Title: Leu-Ser

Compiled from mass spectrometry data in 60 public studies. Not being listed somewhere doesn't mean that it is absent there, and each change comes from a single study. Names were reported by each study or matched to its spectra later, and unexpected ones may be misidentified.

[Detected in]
feces (Mus musculus); 7 studies
colon contents (Mus musculus); 3 studies
leaf (Arabidopsis thaliana); 2 studies
feces (Homo sapiens); 2 studies
liver (Mus musculus); 2 studies
intestinal contents (Acrossocheilus fasciatus); 1 study
cultured cells (Alexandrium pacificum); 1 study
leaf (Arabidopsis thaliana with Botrytis cinerea); 1 study
leaf (Arabidopsis thaliana with Pseudomonas syringae); 1 study
fruiting body (Auricularia heimuer); 1 study
cultured cells (Bacillus siamensis); 1 study
feces (Bos taurus); 1 study
rumen fluid (Bos taurus); 1 study
leaf (Bougainvillea spectabilis); 1 study
rumen fluid (Capra hircus); 1 study
cultured cells (Chlorella sp.); 1 study
pistil (Clematis); 1 study
intestine (Ctenopharyngodon idella); 1 study
hindgut (Cyprinus carpio); 1 study
hindgut (Cyprinus carpio with Aeromonas hydrophila); 1 study
brain (Eleutheronema tetradactylum); 1 study
jejunal contents (Gallus gallus); 1 study
leaf (Glycine max); 1 study
root (Glycine max); 1 study
seed (Glycine max); 1 study
stem (Glycine max); 1 study
cultured cells (Hannaella zeae); 1 study
cultured cells (Helicobacter pylori); 1 study
colorectal tumor (Homo sapiens); 1 study
diabetic foot ulcer (Homo sapiens with Staphylococcus aureus); 1 study
saliva (Homo sapiens); 1 study
skin fibroblasts (Homo sapiens); 1 study
podocytes (Homo sapiens); 1 study
A2780/DDP cells (Homo sapiens); 1 study
cultured cells (Klebsiella pneumoniae); 1 study
blood serum (Mus musculus); 1 study
cecal contents (Mus musculus); 1 study
stomach (Mus musculus); 1 study
kidney (Mus musculus); 1 study
cultured cells (Proteus mirabilis); 1 study
esophagus (Rattus norvegicus); 1 study
INS-1 cells (Rattus norvegicus); 1 study
intestinal contents (Siniperca chuatsi); 1 study
fruit (Solanum lycopersicum); 1 study
pasture forage (microbial community); 1 study
fermented vegetable (microbial community with Brassica napus with Allium chrysanthum); 1 study

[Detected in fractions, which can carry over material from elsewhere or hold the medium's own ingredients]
cultured cells, culture medium (Bacillus sp. HC-1); 1 study
root, root exudates (Glycine max); 1 study
cultured cells, culture medium (Gordonia sp. HAEJ-1); 1 study
Caco-2 cells, culture medium (Homo sapiens); 1 study
cultured cells, culture medium (Leucobacter sp. HA-1 with Bacillus sp. HC-1); 1 study
cultured cells, culture medium (Leucobacter sp. HA-1 with Gordonia sp. HAEJ-1); 1 study
cultured cells, culture medium (Pseudarthrobacter oxydans); 1 study
cultured cells, culture medium (Rhizopus microsporus); 1 study
cultured cells, culture medium (Saccharomyces cerevisiae); 1 study
cultured cells, culture medium (Saccharomyces cerevisiae with Weissella confusa); 1 study
cultured cells, culture medium (Streptomyces sp. HU2014); 1 study
cultured cells, culture medium (Weissella confusa); 1 study
synthetic bacterial community culture, culture medium (microbial community); 1 study

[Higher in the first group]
royal jelly vs no supplement, both on ethanol diet [feces of male C57BL/6J mice]: 1.9-fold (n=6)
10 µM tebufenpyrad vs DMSO control, 24 h [culture medium of human HepaRG cells]: 2.9-fold (n=3)

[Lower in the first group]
after vs before S. cerevisiae F23 cultivation in Weissella-conditioned medium [culture supernatant of Saccharomyces cerevisiae F23 vs culture supernatant of Weissella confusa AR1038 grown in YPDM, filter-sterilized]: 1.9-fold (n=3)